**3-Hydroxybenzoic acid**

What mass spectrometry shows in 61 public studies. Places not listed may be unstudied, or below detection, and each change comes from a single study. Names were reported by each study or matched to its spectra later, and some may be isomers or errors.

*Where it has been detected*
  feces (Homo sapiens) [14 studies]
  feces (Mus musculus) [9 studies]
  blood serum (Mus musculus) [4 studies]
  urine (Homo sapiens) [3 studies]
  colon contents (Mus musculus) [3 studies]
  rumen fluid (Bos taurus) [2 studies]
  cecal contents (Gallus gallus) [2 studies]
  leaf (Amaranthus caudatus) [1 study]
  leaf (Amaranthus cruentus) [1 study]
  leaf (Amaranthus hypochondriacus) [1 study]
  rumen fluid (Bos grunniens) [1 study]
  rectal contents (Bos taurus) [1 study]
  blood plasma (Bos taurus) [1 study]
  rectal contents (Capra hircus) [1 study]
  feces (Capra hircus) [1 study]
  feces (Cervus elaphus) [1 study]
  blood plasma (Equus caballus) [1 study]
  feces (Gallus gallus) [1 study]
  blood plasma (Homo sapiens) [1 study]
  blood serum (Homo sapiens) [1 study]
  leaf (Hordeum vulgare) [1 study]
  cecal contents (Mus musculus) [1 study]
  feces (Mus musculus with Chlamydia muridarum) [1 study]
  leaf (Nicotiana tabacum) [1 study]
  rumen fluid (Ovis aries) [1 study]
  colonic contents (Ovis aries) [1 study]
  feces (Rattus norvegicus) [1 study]
  cecal content (Rattus norvegicus) [1 study]
  feces (Sus scrofa) [1 study]
  cecal content (Sus scrofa) [1 study]
  grassland soil (microbial community) [1 study]
  rhizosphere soil (microbial community with Carthamus tinctorius) [1 study]
  rhizosphere soil (microbial community with Glycine max) [1 study]

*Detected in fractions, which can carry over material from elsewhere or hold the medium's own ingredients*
  urine, extracellular vesicles (Homo sapiens) [1 study]

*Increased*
  12 months vs 6 months, vaginally delivered non-allergic infants [feces of human infants at risk of allergy]: 2.4x (n=39)

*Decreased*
  after vs before neoadjuvant therapy [faeces of patients with rectal adenocarcinoma]: 6.1x (n=5)
  cultivar Emerald Tassels vs Coral Fountain [leaves of 2-month-old greenhouse-grown Amaranthus caudatus plants]: 1.6x (n=3)
  tobacco–safflower rotation at Longpan vs soybean–safflower rotation at Chenghai [rhizosphere soil of flowering safflower (Carthamus tinctorius) in field plots in Yunnan]: 3.3x (n=6)
  apple orchard intercropping at Lijiang vs soybean–safflower rotation at Chenghai [rhizosphere soil of flowering safflower (Carthamus tinctorius) in field plots in Yunnan]: 3.6x (n=6)
  L. salivarius KS1018 1.5 × 10^9 CFU/day (56 days) vs no probiotic [rumen fluid of male Hu lambs]: 1.8x (n=7)